== GC-MS metabolites of mouse peritoneal macrophages after anti-CD45 staining and FACS sorting versus direct pelleting ==

Macrophages were elicited in the peritoneal cavity of 12-week-old C57BL/6 mice with thioglycollate and collected by lavage. One portion was pelleted and snap-frozen straight away. Another was blocked with Fc receptor antibody, stained on ice with fluorescent anti-CD45 and passed in full through a FACS sorter before freezing. Small polar metabolites were profiled by gas chromatography–mass spectrometry after methoximation and silylation.

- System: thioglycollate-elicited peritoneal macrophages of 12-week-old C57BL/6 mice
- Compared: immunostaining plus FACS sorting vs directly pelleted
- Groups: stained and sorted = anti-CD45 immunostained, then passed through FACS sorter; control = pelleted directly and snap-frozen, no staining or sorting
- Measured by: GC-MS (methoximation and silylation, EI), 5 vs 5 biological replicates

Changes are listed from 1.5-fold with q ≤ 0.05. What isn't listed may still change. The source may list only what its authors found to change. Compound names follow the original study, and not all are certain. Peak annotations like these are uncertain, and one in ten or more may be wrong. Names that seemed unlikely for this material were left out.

Of 7 compounds tested, 1 was higher and 1 lower in “stained and sorted” than in “control”.

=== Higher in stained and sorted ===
- Aspartic acid — 1.6-fold

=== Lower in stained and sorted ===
- Dehydroascorbic acid — 1.7-fold

Aspartic acid is higher after staining and sorting, and dehydroascorbic acid, the oxidised form of vitamin C, is lower. The treated cells also spent extra time in buffer through blocking, staining, washing and sorting, so the differences reflect the whole procedure and not the sorter alone. Dehydroascorbic acid is chemically unstable, which adds uncertainty to that change.